# Positive-ion lipid profile of Lysiphlebia japonica pupae from mummified aphids

Lysiphlebia japonica is a parasitoid wasp that kills its aphid host and pupates inside the hardened aphid 'mummy'. Pupae were dissected from mummified cotton-melon aphids and analysed whole. The positive-ion run captures triacylglycerol storage fats along with choline and ethanolamine phospholipids.

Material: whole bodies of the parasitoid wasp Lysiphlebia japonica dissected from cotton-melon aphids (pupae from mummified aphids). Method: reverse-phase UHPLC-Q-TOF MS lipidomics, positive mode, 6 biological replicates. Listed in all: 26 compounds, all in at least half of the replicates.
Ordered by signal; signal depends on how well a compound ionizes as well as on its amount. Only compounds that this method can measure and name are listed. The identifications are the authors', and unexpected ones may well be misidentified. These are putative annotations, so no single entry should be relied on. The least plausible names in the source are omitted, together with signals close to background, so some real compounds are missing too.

TG 18:1_18:2_18:2; TG 16:0_18:1_18:1; TG 18:0_18:1_18:1; TG 16:0_16:0_18:1; TG 16:0_18:1_18:2; TG 16:0_16:0_16:0; TG 18:1_18:1_18:2; TG 16:0_16:0_18:2; TG 16:0_16:0_16:1; PC 18:2_18:2; LPE 18:2; LPC 16:0; PC 18:1_18:2; PC 16:0_18:2; LPC 18:0; LPE 18:1; PE 18:0_18:2; TG 16:0_18:2_18:2; TG 16:1_16:1_18:1; LPE 16:0; LPE 18:0; PC 18:0_18:2; PE 18:1_18:1; PC 16:1_18:2; PE 16:0_18:2; PE 18:1_18:2.

Triacylglycerols fill the top of the list, with TG 18:1_18:2_18:2, TG 16:0_18:1_18:1 and TG 18:0_18:1_18:1 leading. Palmitate-containing species such as TG 16:0_16:0_18:1 and tripalmitin (TG 16:0_16:0_16:0) are prominent.